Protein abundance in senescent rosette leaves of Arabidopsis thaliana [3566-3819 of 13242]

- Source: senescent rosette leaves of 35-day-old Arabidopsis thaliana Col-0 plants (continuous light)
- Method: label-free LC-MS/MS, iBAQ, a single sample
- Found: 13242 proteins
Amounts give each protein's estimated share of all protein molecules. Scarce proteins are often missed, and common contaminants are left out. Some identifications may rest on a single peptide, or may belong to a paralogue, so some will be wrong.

RPL21M (Large ribosomal subunit protein bL21m): 25 ppm; At1g33810 (Uncharacterized protein): 25 ppm; At1g51890 (Probable LRR receptor-like protein kinase At1g51890): 25 ppm; LIF2 (Heterogeneous nuclear ribonucleoprotein Q): 25 ppm; SBT5.6 (Subtilisin-like protease SBT5.6): 25 ppm; At4g11790 (Uncharacterized protein AT4g11790): 25 ppm; KAS (3-oxoacyl-[acyl-carrier-protein] synthase, mitochondrial): 25 ppm; SH3P2 (SH3 domain-containing protein 2): 25 ppm; At2g02570 (Nucleic acid binding/RNA binding protein): 25 ppm; At5g17060 (ADP-ribosylation factor): 25 ppm; PRMT11 (Protein arginine N-methyltransferase 1.1): 25 ppm; At5g14450 (GDSL esterase/lipase At5g14450): 25 ppm; CML20 (Probable calcium-binding protein CML20): 25 ppm; AIG2C (Protein AIG2 C): 25 ppm; At1g36050 (Uncharacterized protein At1g36050): 25 ppm.
At1g22200 (Endoplasmic reticulum vesicle transporter protein): 25 ppm; At5g07360 (Amidase family protein): 25 ppm; TGD4 (Protein TRIGALACTOSYLDIACYLGLYCEROL 4, chloroplastic): 25 ppm; DWF5 (7-dehydrocholesterol reductase): 25 ppm; GSH3 (Probable glutamate dehydrogenase 3): 25 ppm; BCAT5 (Branched-chain-amino-acid aminotransferase 5, chloroplastic): 25 ppm; At3g07300 (Translation initiation factor eIF2B subunit beta): 25 ppm; At1g64850 (At1g64850/F13O11_15): 25 ppm; OVA5 (Lysine--tRNA ligase, chloroplastic/mitochondrial): 25 ppm; LSF2 (Phosphoglucan phosphatase LSF2, chloroplastic): 25 ppm; At4g24130 ((thale cress) hypothetical protein): 25 ppm; At3g06770 (Pectin lyase-like superfamily protein): 25 ppm; SCPL8 (Serine carboxypeptidase-like 8): 25 ppm; DEGP7 (Protease Do-like 7): 25 ppm; ABCC4 (ABC transporter C family member 4): 25 ppm.
At1g65020 (At1g65020): 25 ppm; TAAC (Thylakoid ADP,ATP carrier protein, chloroplastic): 25 ppm; At1g49140 (NADH dehydrogenase [ubiquinone] 1 beta subcomplex subunit 10-A): 25 ppm; SSL3 (Protein STRICTOSIDINE SYNTHASE-LIKE 3): 25 ppm; UGE4 (UDP-glucose 4-epimerase 4): 25 ppm; ABCI10 (ABC transporter I family member 10): 25 ppm; FACE1 (CAAX prenyl protease 1 homolog): 24 ppm; NMAT2 (Nuclear intron maturase 2, mitochondrial): 24 ppm; FKBP20-2 (Peptidyl-prolyl cis-trans isomerase FKBP20-2, chloroplastic): 24 ppm; LPPG (Lipid phosphate phosphatase gamma): 24 ppm; LCAT3 (Phospholipase A(1) LCAT3): 24 ppm; AHL3 (AT-hook motif nuclear-localized protein 3): 24 ppm; MSSP2 (Monosaccharide-sensing protein 2): 24 ppm; At2g47850 (Zinc finger CCCH domain-containing protein 32): 24 ppm; FREE1 (Protein FREE1): 24 ppm.
At3g05230 (Signal peptidase complex subunit 3A): 24 ppm; At2g23940 (Transmembrane protein): 24 ppm; At5g28910 (Alpha-(1,6)-fucosyltransferase): 24 ppm; At2g37050 (Putative receptor-like protein kinase): 24 ppm; CKL2 (Casein kinase 1-like protein 2): 24 ppm; VPS53 (Vacuolar protein sorting-associated protein 53 A): 24 ppm; At5g15640 (Mitochondrial substrate carrier family protein): 24 ppm; ECT2 (YTH domain-containing protein ECT2): 24 ppm; ISA2 (Isoamylase 2, chloroplastic): 24 ppm; SDR2b (Short-chain dehydrogenase/reductase 2b): 24 ppm; At1g29840 (Alpha/beta-Hydrolases superfamily protein): 24 ppm; At2g38000 (Chaperone protein dnaJ-like protein): 24 ppm; NAPRT1 (Nicotinate phosphoribosyltransferase 1): 24 ppm; At5g20160 (H/ACA ribonucleoprotein complex subunit 2): 24 ppm; At4g01870 (TolB protein-like protein): 24 ppm.
OMA1 (Mitochondrial metalloendopeptidase OMA1): 24 ppm; MSRA3 (Peptide methionine sulfoxide reductase A3): 24 ppm; At5g06660 (Calcium load-activated calcium channel): 24 ppm; At2g30880 (Uncharacterized protein At2g30880): 24 ppm; RPN13 (26S proteasome regulatory subunit RPN13): 24 ppm; UBC35 (Ubiquitin-conjugating enzyme E2 35): 24 ppm; G6PD2 (Glucose-6-phosphate 1-dehydrogenase 2, chloroplastic): 24 ppm; TPR3: 24 ppm; FSD2 (Superoxide dismutase [Fe] 2, chloroplastic): 24 ppm; CYP76C2 (Cytochrome P450 76C2): 24 ppm; KAT1 (3-ketoacyl-CoA thiolase 1, peroxisomal): 24 ppm; APL2 (Glucose-1-phosphate adenylyltransferase large subunit 2, chloroplastic): 24 ppm; At3g19240 (Dem protein): 24 ppm; PER33 (Peroxidase 33): 24 ppm; ACP3 (Acyl carrier protein 3, chloroplastic): 24 ppm.
KIN14A (Kinesin-like protein KIN-14A): 24 ppm; GB210 (Nuclear pore complex protein GP210): 24 ppm; At1g43190 (Polypyrimidine tract-binding protein homolog 3): 24 ppm; GLCNAC1PUT1 (UDP-N-acetylglucosamine diphosphorylase 1): 24 ppm; At5g40670 (Cystinosin homolog): 24 ppm; DCI1 (Delta(3,5)-Delta(2,4)-dienoyl-CoA isomerase, peroxisomal): 24 ppm; BASS6 (Probable sodium/metabolite cotransporter BASS6, chloroplastic): 24 ppm; TH2 (Bifunctional TH2 protein, mitochondrial): 24 ppm; AAE1 (Butanoate--CoA ligase AAE1): 24 ppm; ATJ15 (Chaperone protein dnaJ 15): 24 ppm; SAE2 (SUMO-activating enzyme subunit 2): 24 ppm; At4g16765 (2-oxoglutarate (2OG) and Fe(II)-dependent oxygenase superfamily protein): 24 ppm; TRX9 (Thioredoxin H9): 24 ppm; PER54 (Peroxidase 54): 24 ppm; PAE2 (Proteasome subunit alpha type-5-B): 24 ppm.
CBSCBSPB3 (CBS domain-containing protein CBSCBSPB3): 24 ppm; SQD2 (Sulfoquinovosyl transferase SQD2): 24 ppm; VPS18 (Vacuolar sorting protein 18): 24 ppm; SD11 (G-type lectin S-receptor-like serine/threonine-protein kinase SD1-1): 24 ppm; At4g09620 (Uncharacterized protein At4g09620): 24 ppm; SCPL9 (Serine carboxypeptidase-like 9): 24 ppm; RGGB (RGG repeats nuclear RNA binding protein B): 24 ppm; At3g01660 (At3g01660): 24 ppm; SAD2 (Importin beta-like SAD2): 24 ppm; rps18 (Small ribosomal subunit protein bS18c): 24 ppm; LHT2 (Lysine histidine transporter 2): 24 ppm; At4g10100 (Molybdopterin synthase sulfur carrier subunit): 24 ppm; RPS19C (Small ribosomal subunit protein eS19x): 24 ppm; ILA (Protein ILITYHIA): 24 ppm; MIK2 (MDIS1-interacting receptor like kinase 2): 23 ppm.
At1g22480 ((thale cress) hypothetical protein): 23 ppm; At5g13140 (Pollen Ole e 1 allergen and extensin family protein): 23 ppm; ACC1 (Acetyl-CoA carboxylase 1): 23 ppm; COG0212 (5-formyltetrahydrofolate cyclo-ligase-like protein COG0212): 23 ppm; At5g28740 (Uncharacterized protein): 23 ppm; ZEU1 (Thymidylate kinase): 23 ppm; FLA16 (Fasciclin-like arabinogalactan protein 16): 23 ppm; GOLS2 (Galactinol synthase 2): 23 ppm; At4g03020 (Transducin family protein): 23 ppm; ATI2 (ATG8-interacting protein 2): 23 ppm; RPL10AB (Large ribosomal subunit protein uL1y): 23 ppm; At2g03820 (60S ribosomal export protein NMD3): 23 ppm; At5g43440 (1-aminocyclopropane-1-carboxylate oxidase homolog 9): 23 ppm; CAR1 (Protein C2-DOMAIN ABA-RELATED 1): 23 ppm; AT4G16330: 23 ppm.
NUP93A (Nuclear pore complex protein NUP93A): 23 ppm; IDN2 (Protein INVOLVED IN DE NOVO 2): 23 ppm; At5g03660 (Uncharacterized protein): 23 ppm; At1g19110 (Inter-alpha-trypsin inhibitor heavy chain-like protein): 23 ppm; At5g44380 (Berberine bridge enzyme-like 24): 23 ppm; At5g06830 (CDK5RAP3 protein homolog): 23 ppm; At1g75140 (Uncharacterized membrane protein At1g75140): 23 ppm; RPL19B (Large ribosomal subunit protein eL19z): 23 ppm; SVR3 (Putative elongation factor TypA-like SVR3, chloroplastic): 23 ppm; JMJ26 (Lysine-specific demethylase JMJ26): 23 ppm; At3g53390 (Transducin/WD40 repeat-like superfamily protein): 23 ppm; At5g67150 (HXXXD-type acyl-transferase family protein): 23 ppm; VAMP727 (Vesicle-associated membrane protein 727): 23 ppm; PDH-E1 BETA (Pyruvate dehydrogenase E1 component subunit beta-2, chloroplastic): 23 ppm; At3g08860 (Alanine--glyoxylate aminotransferase 2 homolog 3, mitochondrial): 23 ppm.
PER4 (Peroxidase 4): 23 ppm; TOL4 (TOM1-like protein 4): 23 ppm; FAP3 (Fatty-acid-binding protein 3, chloroplastic): 23 ppm; SOBIR1 (Leucine-rich repeat receptor-like serine/threonine/tyrosine-protein kinase SOBIR1): 23 ppm; PMI1 (Protein PLASTID MOVEMENT IMPAIRED 1): 23 ppm; At5g08650 (Translation factor GUF1 homolog, chloroplastic): 23 ppm; At5g35180 (ENHANCED DISEASE RESISTANCE protein (DUF1336)): 23 ppm; At4g24330 (At4g24330): 23 ppm; INVE (Alkaline/neutral invertase E, chloroplastic): 23 ppm; At4g00780 (MATH domain-containing protein): 23 ppm; RH35 (DEAD-box ATP-dependent RNA helicase 35): 23 ppm; At4g11410 (NAD(P)-binding Rossmann-fold superfamily protein): 23 ppm; At1g44835 (YbaK/aminoacyl-tRNA synthetase-associated domain-containing protein): 23 ppm; CXE4 (Probable carboxylesterase 4, mitochondrial): 23 ppm; At3g21360 (Clavaminate synthase-like protein At3g21360): 23 ppm.
AT1G20220: 23 ppm; VAC14 (Protein VAC14 homolog): 23 ppm; RH53 (DEAD-box ATP-dependent RNA helicase 53, mitochondrial): 23 ppm; At3g63260 (non-specific serine/threonine protein kinase): 23 ppm; PRMT13 (Probable histone-arginine methyltransferase 1.3): 23 ppm; AMT2 (Ammonium transporter 2): 23 ppm; At3g03150 ((thale cress) hypothetical protein): 23 ppm; VPS35A (Vacuolar protein sorting-associated protein 35A): 23 ppm; LARP6B (La-related protein 6B): 23 ppm; MLP329 (MLP-like protein 329): 23 ppm; At4g34412 (At4g34412): 23 ppm; EMB2768 (Tyrosine--tRNA ligase, chloroplastic/mitochondrial): 23 ppm; GPP2 ((DL)-glycerol-3-phosphatase 2): 23 ppm; KIN7O (Kinesin-like protein KIN-7O): 23 ppm; At5g11280 ((thale cress) hypothetical protein): 23 ppm.
LCB1 (Long chain base biosynthesis protein 1): 23 ppm; CRTISO (Prolycopene isomerase, chloroplastic): 23 ppm; NUA (Nuclear-pore anchor): 23 ppm; G6PD1 (Glucose-6-phosphate 1-dehydrogenase 1, chloroplastic): 23 ppm; MPK7 (Mitogen-activated protein kinase 7): 23 ppm; AAE13 (Malonate--CoA ligase): 23 ppm; IMPA3 (Importin subunit alpha-3): 23 ppm; At1g22800 (Putative methyltransferase At1g22800, mitochondrial): 23 ppm; SCD1 (DENN domain and WD repeat-containing protein SCD1): 22 ppm; U1A (U1 small nuclear ribonucleoprotein A): 22 ppm; At5g10050 (3-oxoacyl-[acyl-carrier-protein] reductase): 22 ppm; DGS1 (Protein DGS1, mitochondrial): 22 ppm; SRX (Sulfiredoxin, chloroplastic/mitochondrial): 22 ppm; AT5G42150: 22 ppm; At1g29830 (Uncharacterized protein): 22 ppm.
CLPR2 (ATP-dependent Clp protease proteolytic subunit-related protein 2, chloroplastic): 22 ppm; COI1 (Coronatine-insensitive protein 1): 22 ppm; MKK5 (Mitogen-activated protein kinase kinase 5): 22 ppm; OVA3 (Glutamate--tRNA ligase, chloroplastic/mitochondrial): 22 ppm; ALA11 (Probable phospholipid-transporting ATPase 11): 22 ppm; At5g16590 (Probable inactive receptor kinase At5g16590): 22 ppm; CK1 (Probable choline kinase 1): 22 ppm; NHL6 (NDR1/HIN1-like protein 6): 22 ppm; At3g27400 (Putative pectate lyase 11): 22 ppm; MUB3 (Membrane-anchored ubiquitin-fold protein 3): 22 ppm; At3g06410 (Zinc finger CCCH domain-containing protein 34): 22 ppm; At1g07990 (Uncharacterized protein At1g07990): 22 ppm; UGT73C5 (UDP-glycosyltransferase 73C5): 22 ppm; HSP90-3 (Heat shock protein 90-3): 22 ppm; RABA5C (Ras-related protein RABA5c): 22 ppm.
At1g72175 (E3 ubiquitin-protein ligase RNF170-like protein (DUF 1232)): 22 ppm; At1g51160 (Trafficking protein particle complex subunit): 22 ppm; CCB3 (Protein COFACTOR ASSEMBLY OF COMPLEX C SUBUNIT B CCB3, chloroplastic): 22 ppm; At3g44380 (Water stress and hypersensitive response domain-containing protein): 22 ppm; At4g40042 (Signal peptidase complex subunit 1): 22 ppm; EIF4B2 (Eukaryotic translation initiation factor 4B2): 22 ppm; IAR1 (IAA-alanine resistance protein 1): 22 ppm; At4g32930 (Uncharacterized protein): 22 ppm; UBC27 (Ubiquitin-conjugating enzyme E2 27): 22 ppm; PNSB4 (Photosynthetic NDH subunit of subcomplex B 4, chloroplastic): 22 ppm; SAMC1 (S-adenosylmethionine carrier 1, chloroplastic/mitochondrial): 22 ppm; At3g20370 (TRAF-like family protein): 22 ppm; At4g10360 (AT4G10360 protein): 22 ppm; At2g22400 (Uncharacterized protein At2g22400): 22 ppm; At4g26870 (Aspartate--tRNA ligase 1, cytoplasmic): 22 ppm.
At1g28540 ((thale cress) hypothetical protein): 22 ppm; CSN8 (COP9 signalosome complex subunit 8): 22 ppm; NAP1;3 (Nucleosome assembly protein 1;3): 22 ppm; ATG8I (Autophagy-related protein 8i): 22 ppm; GAD4 (Glutamate decarboxylase 4): 22 ppm; At1g26550 (Peptidyl-prolyl cis-trans isomerase): 22 ppm; At1g72960 (Protein ROOT HAIR DEFECTIVE 3 homolog 1): 22 ppm; At5g58640 ((thale cress) hypothetical protein): 22 ppm; AHA11 (ATPase 11, plasma membrane-type): 22 ppm; EMB2769: 22 ppm; PAB5 (Polyadenylate-binding protein 5): 22 ppm; UBP1B (Oligouridylate-binding protein 1B): 22 ppm; QUA3 (Probable pectin methyltransferase QUA3): 22 ppm; SEC10a (Exocyst complex component SEC10a): 22 ppm; At5g22860 (AT5G22860 protein): 22 ppm.
At5g12110 (Elongation factor 1-beta 1): 22 ppm; CLT3 (Protein CLT3, chloroplastic): 22 ppm; At4g38930 (Ubiquitin fusion degradation UFD1 family protein): 22 ppm; NFYC1 (Nuclear transcription factor Y subunit C-1): 22 ppm; RPN8B (26S proteasome non-ATPase regulatory subunit 7 homolog B): 22 ppm; PAP8 (Probable plastid-lipid-associated protein 8, chloroplastic): 22 ppm; IPMS1 (2-isopropylmalate synthase 1, chloroplastic): 22 ppm; At1g32520 (Uncharacterized protein At1g32520): 22 ppm; SCL30 (Serine/arginine-rich SC35-like splicing factor SCL30): 22 ppm; SEC5A (Exocyst complex component SEC5A): 22 ppm; SE (Serrate RNA effector molecule): 22 ppm; NDT2 (Nicotinamide adenine dinucleotide transporter 2, mitochondrial): 22 ppm; ABH1 (Nuclear cap-binding protein subunit 1): 22 ppm; FOX5 (Berberine bridge enzyme-like 7): 22 ppm; CCR4-1 (Carbon catabolite repressor protein 4 homolog 1): 22 ppm.
FOLB2 (Dihydroneopterin aldolase 2): 22 ppm; CSP4 (Cold shock domain-containing protein 4): 22 ppm; At5g67290 (Uncharacterized protein At5g67290): 22 ppm; SMD3A (Small nuclear ribonucleoprotein SmD3a): 21 ppm; At3g05625 (At3g05625): 21 ppm; TOPP8 (Serine/threonine-protein phosphatase PP1 isozyme 8): 21 ppm; At1g80500 (Trafficking protein particle complex subunit 2): 21 ppm; PEX4 (Protein PEROXIN-4): 21 ppm; TIC56 (Protein TIC 56, chloroplastic): 21 ppm; TRS130 (Trafficking protein particle complex II-specific subunit 130 homolog): 21 ppm; At2g33630 (3-beta hydroxysteroid dehydrogenase/isomerase domain-containing protein): 21 ppm; NPSN13 (Novel plant SNARE 13): 21 ppm; At4g35850 (Pentatricopeptide repeat-containing protein At4g35850, mitochondrial): 21 ppm; PNG1 (Peptide-N(4)-(N-acetyl-beta-glucosaminyl)asparagine amidase): 21 ppm.